Title: Tyr-Tyr

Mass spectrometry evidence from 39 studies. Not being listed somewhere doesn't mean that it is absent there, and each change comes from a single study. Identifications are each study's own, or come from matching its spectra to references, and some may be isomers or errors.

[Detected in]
* feces (Homo sapiens) | 5 studies
* feces (Mus musculus) | 3 studies
* saliva (Homo sapiens) | 2 studies
* salivary gland (Aedes aegypti) | 1 study
* jejunal contents (Anas platyrhynchos) | 1 study
* fruiting body (Auricularia heimuer) | 1 study
* cultured cells (Bacillus siamensis) | 1 study
* jejunum (Bos grunniens) | 1 study
* jejunum (Bos grunniens with Escherichia coli) | 1 study
* jejunum (Bos grunniens with Escherichia coli with Pediococcus pentosaceus) | 1 study
* antler tip mesenchyme (Cervus nippon) | 1 study
* seed (Chenopodium album) | 1 study
* seed (Chenopodium formosanum) | 1 study
* seed (Chenopodium quinoa) | 1 study
* intestinal contents (Cyprinus carpio) | 1 study
* intestine (Eleutheronema tetradactylum) | 1 study
* cecal contents (Gallus gallus) | 1 study
* vagina (Homo sapiens) | 1 study
* diabetic foot ulcer (Homo sapiens with Staphylococcus aureus) | 1 study
* biliary organoids (Homo sapiens) | 1 study
* fine root (Medicago x varia) | 1 study
* duodenal contents (Mus musculus) | 1 study
* jejunal contents (Mus musculus) | 1 study
* ileal contents (Mus musculus) | 1 study
* colon contents (Mus musculus) | 1 study
* tumor-associated macrophages (Mus musculus) | 1 study
* colon (Mus musculus) | 1 study
* intestine (Mus musculus) | 1 study
* gut contents (Mus musculus) | 1 study
* cultured cells (Nostoc sp.) | 1 study
* longissimus dorsi muscle (Oryctolagus cuniculus) | 1 study
* longissimus dorsi muscle (Ovis aries) | 1 study
* midgut (Sesamia inferens) | 1 study
* cultured cells (Staphylococcus aureus) | 1 study
* fine root (Vicia cracca) | 1 study

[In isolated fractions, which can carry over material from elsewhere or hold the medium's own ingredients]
* cultured cells, extracellular vesicles (Alicyclobacillus acidoterrestris) | 1 study
* cell suspension culture, soluble fraction (Arabidopsis thaliana) | 1 study
* cultured cells, culture medium (Enterococcus faecium) | 1 study
* cultured cells, culture medium (Lacticaseibacillus rhamnosus) | 1 study
* cultured cells, culture medium (Limosilactobacillus fermentum) | 1 study
* cultured cells, culture medium (Rhizopus microsporus) | 1 study

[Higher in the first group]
* uric acid (6400 µmol/L, 48 h) vs MRS medium alone, in conditioned MRS medium of Lacticaseibacillus rhamnosus M2b cultures: 3.2x (n=6)

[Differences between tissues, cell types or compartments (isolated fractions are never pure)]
* leaf vs fine root, in Vicia cracca: 23x lower (n=30)